Headspace volatiles of Klebsiella pneumoniae clinical isolates grown in tryptic soy broth

Clinical isolates of Klebsiella pneumoniae, some resistant and some susceptible to carbapenems, were grown for six hours in sealed vials of tryptic soy broth, with or without a meropenem disk. Volatile compounds released into the headspace were collected on a polydimethylsiloxane-coated sorptive probe, then desorbed and analysed by gas chromatography-mass spectrometry. Meropenem is a carbapenem beta-lactam antibiotic, and resistant strains usually carry carbapenemase enzymes that break it down. This list names compounds detected across all conditions taken together.

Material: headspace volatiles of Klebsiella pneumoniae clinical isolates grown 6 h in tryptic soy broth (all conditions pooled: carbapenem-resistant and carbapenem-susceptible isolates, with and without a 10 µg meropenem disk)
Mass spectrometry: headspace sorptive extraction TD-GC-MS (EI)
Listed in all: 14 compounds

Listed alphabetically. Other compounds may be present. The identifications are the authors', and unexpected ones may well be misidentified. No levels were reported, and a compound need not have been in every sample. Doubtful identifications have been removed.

1-Butanol; 2,3-Butanediol (tentative); 2,5-Dimethylpyrazine; 2-Phenylethanol; Acetic acid; Acetoin; Acetone; Benzaldehyde; Dimethyl disulfide; Dimethyl trisulfide; Isoamyl acetate; Isoamyl alcohol; Isovaleraldehyde; Phenylacetaldehyde.

Several compounds come from amino acid breakdown: isoamyl alcohol, isovaleraldehyde and isoamyl acetate derive from leucine, while 2-phenylethanol and phenylacetaldehyde derive from phenylalanine. Acetoin and 2,3-butanediol are products of the butanediol fermentation pathway, which is typical of Klebsiella, and dimethyl disulfide and trisulfide arise from sulfur amino acid metabolism. Most names are tentative spectral library matches, only isoamyl alcohol and isovaleraldehyde were confirmed with standards, and some volatiles may partly come from the broth itself.